# Serum metabolites of people with glucose and lipid metabolism disorders, positive-ion LC-MS

Serum was collected from patients with disordered glucose and lipid metabolism before they started treatment with JTTZF, a traditional Chinese herbal formula. Metabolites were extracted with organic solvent and profiled by untargeted reverse-phase liquid chromatography–mass spectrometry in positive-ion mode. Compounds differ in how well they ionize, so intensity is not a direct measure of concentration.

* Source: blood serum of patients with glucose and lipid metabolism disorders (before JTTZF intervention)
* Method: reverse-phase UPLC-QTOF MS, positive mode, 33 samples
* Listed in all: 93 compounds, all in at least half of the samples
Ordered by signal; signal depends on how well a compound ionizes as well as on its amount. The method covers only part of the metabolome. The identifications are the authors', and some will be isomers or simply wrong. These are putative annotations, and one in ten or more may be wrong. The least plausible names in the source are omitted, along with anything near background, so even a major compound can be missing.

1. PC 34:2
2. PC 36:2
3. PC 18:2_18:2
4. PC 18:0_20:4
5. PC 34:1
6. LPC 18:2
7. LPC 18:0
8. LPC 20:4
9. LPC 18:1
10. Isoleucine
11. PC O-16:0/20:4
12. LPC 22:6
13. SM 18:2;O2/18:0
14. LPC 20:3
15. PC P-16:0/18:2
16. PC 32:0
17. PC 16:0_20:5
18. LPC 16:1
19. CAR 2:0
20. Carnitine
21. CAR 10:0
22. LPC 17:0
23. PC O-34:2
24. CAR 18:1
25. CAR 18:2
26. LPC 14:0
27. LPC 18:3
28. LPC 22:5
29. Proline
30. CAR 16:0
31. LPC O-18:1
32. CAR 8:0
33. Choline
34. CAR 14:2
35. LPC 20:2
36. PC 14:0_16:0
37. LPC 15:0
38. CAR 12:0
39. LPE 22:6
40. Methionine
41. Pro-Ile
42. LPC 20:1
43. Creatinine
44. Pyroglutamic acid
45. Phe-Leu
46. Creatine
47. Cortisol
48. PC O-18:0/0:0
49. LPC 22:4
50. Stachydrine
51. CAR 6:0
52. Hypoxanthine
53. CAR 14:0
54. LPE P-18:0
55. Glycerophosphocholine
56. CAR 4:0
57. Biliverdin
58. Lysine
59. DG 18:0_20:4
60. CAR 3:0
61. Kynurenine
62. Glycochenodeoxycholic acid
63. gamma-Glu-Ile
64. LPC 20:0
65. Theobromine
66. N1-Methyl-4-pyridone-3-carboxamide
67. 5'-Methylthioadenosine
68. Propionylglycine
69. Threonine
70. Citrulline
71. S1P
72. Sphingosine
73. PI 38:4
74. Trimethylamine N-oxide
75. N-Acetyltryptophan
76. Cotinine
77. N6,N6,N6-Trimethyllysine
78. Ala-Ile
79. Indole-3-acetic acid
80. Indole-3-propionic acid
81. Glutarylcarnitine
82. 5-Hydroxyindoleacetic acid
83. N-Acetylalanine
84. gamma-Glu-Val
85. Kynurenic acid
86. 1-Methyladenosine
87. Nicotinamide
88. Palmitamide
89. CAR 4:0;OH
90. Spermidine
91. gamma-Glu-Gly
92. N-Lactoyl-phenylalanine
93. Val-Leu

Phosphatidylcholines and lysophosphatidylcholines, which ionize strongly in positive mode, dominate the top of the list. A long series of acylcarnitines is also detected, from acetylcarnitine up to long-chain species, alongside free carnitine. Dietary and exposure markers such as theobromine, stachydrine and cotinine are detected and likely reflect diet and tobacco exposure.